**Metabolites identified in cultured cells of the marine diatom Pseudo-nitzschia multistriata**

Cells of two strains of opposite mating type of the planktonic diatom Pseudo-nitzschia multistriata were grown in artificial seawater, either separately or mixed so that they would start sexual reproduction, and harvested within the first day after mixing. The dried biomass was extracted in turn with dichloromethane, dichloromethane:methanol and methanol, and the extracts were profiled by reversed-phase liquid chromatography–tandem mass spectrometry in positive mode. The compounds listed here were named across all cultures and extracts together, by matching to reference standards or to spectral libraries.

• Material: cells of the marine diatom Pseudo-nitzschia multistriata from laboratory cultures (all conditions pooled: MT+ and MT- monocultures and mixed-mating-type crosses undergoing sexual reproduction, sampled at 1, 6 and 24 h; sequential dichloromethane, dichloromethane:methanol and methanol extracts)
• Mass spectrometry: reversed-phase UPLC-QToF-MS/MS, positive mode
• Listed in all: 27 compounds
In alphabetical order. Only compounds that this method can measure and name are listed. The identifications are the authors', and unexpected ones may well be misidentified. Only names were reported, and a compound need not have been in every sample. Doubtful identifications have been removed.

• AMP
• Betaine
• CAR 2:0
• Carnitine
• Choline
• Domoic acid
• Fucoxanthin
• Glucose
• Glutamic acid
• Glutathione disulfide
• Glycerophosphocholine
• Inosine
• Isoleucine
• Loliolide
• LPC 18:3
• LPE 18:3
• LPE 22:6
• LPG 18:3
• Methionine
• MG 16:1
• MG 18:3
• Palmitic acid
• Phenylalanine
• Proline
• Stearic acid
• Tryptophan
• Tyrosine

Domoic acid, the neurotoxin for which the genus Pseudo-nitzschia is known, was identified alongside fucoxanthin, the main light-harvesting carotenoid of diatoms, and loliolide, a breakdown product of that pigment. The list also includes amino acids, glutathione disulfide, the nucleotide AMP and the nucleoside inosine, glucose, carnitine and acetylcarnitine, the osmolyte betaine with choline and glycerophosphocholine, palmitic and stearic acids, and lysophospholipids and monoacylglycerols, most of which carry polyunsaturated 18:3 or 22:6 chains. The list gives no amounts, and the reversed-phase method used is poorly suited to triglycerides and highly polar sugars.